Title: Metabolites in Lactobacillus plantarum HNU082 culture supernatant (positive ion mode)

This positive-ion-mode LC-MS/MS survey covers the spent culture medium of Lactobacillus plantarum strain HNU082. The strain was screened as a possible adjunct to gefitinib, an EGFR tyrosine kinase inhibitor, in non-small cell lung cancer. What is detected mixes medium ingredients with compounds the bacteria made or released.

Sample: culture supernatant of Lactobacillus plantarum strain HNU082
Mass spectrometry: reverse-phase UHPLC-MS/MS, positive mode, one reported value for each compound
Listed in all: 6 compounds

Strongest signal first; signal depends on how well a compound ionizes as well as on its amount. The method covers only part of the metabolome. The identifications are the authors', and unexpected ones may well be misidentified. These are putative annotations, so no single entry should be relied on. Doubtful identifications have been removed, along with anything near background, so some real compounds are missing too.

Hypoxanthine
Val-Phe
4-Aminobenzoic acid
Fructose 6-phosphate
N-Acetylglucosamine
UDP

Hypoxanthine leads the list, followed by a dipeptide and 4-aminobenzoic acid. Sugar metabolites such as fructose 6-phosphate and N-acetylglucosamine are also detected, the latter a building block of the bacterial cell wall.